== Metabolites detected in the calyx of ripe yellow pepper (Capsicum annuum) fruit by negative-ion LC-MS ==

The calyx is the green, leafy cap of sepals at the top of the pepper fruit. It was cut away from fully yellow ripe fruits, pooled by plant, extracted in methanol, acetonitrile and water, and profiled by untargeted reverse-phase UPLC-QTOF mass spectrometry in negative ion mode.

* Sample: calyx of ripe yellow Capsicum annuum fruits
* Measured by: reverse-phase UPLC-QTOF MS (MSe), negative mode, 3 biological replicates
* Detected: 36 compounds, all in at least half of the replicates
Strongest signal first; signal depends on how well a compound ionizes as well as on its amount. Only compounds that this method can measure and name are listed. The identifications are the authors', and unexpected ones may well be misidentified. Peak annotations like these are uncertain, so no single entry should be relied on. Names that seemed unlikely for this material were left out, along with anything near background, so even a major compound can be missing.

1. 9,12,13-TriHOME
2. Quinic acid
3. Isocitric acid
4. LPE 16:0
5. LPG 16:0
6. Malic acid
7. Glutathione disulfide
8. 9-HODE
9. Ribose
10. GMP
11. UMP
12. Palmitic acid
13. Astragalin
14. Ferulic acid
15. LPC 18:2
16. LPC 18:0
17. Phe-Tyr
18. Mannose 6-phosphate
19. Abscisic acid glucose ester
20. Ala-Glu
21. Stearic acid
22. Guanosine
23. Adenine
24. Glutathione
25. 12,13-DiHOME
26. Glyceric acid
27. UDP-galactose
28. Protocatechuic acid
29. Kaempferol
30. Traumatic acid
31. IMP
32. Jasmonic acid
33. Tyrosine
34. Leu-Gln
35. Leu-Phe
36. Abscisic acid

An oxidized linoleic acid derivative, 9,12,13-TriHOME, gives the strongest signal, ahead of quinic and isocitric acids. The flavonol glycoside astragalin (kaempferol 3-glucoside) is among the listed compounds, as expected in a photosynthetic, leaf-like organ.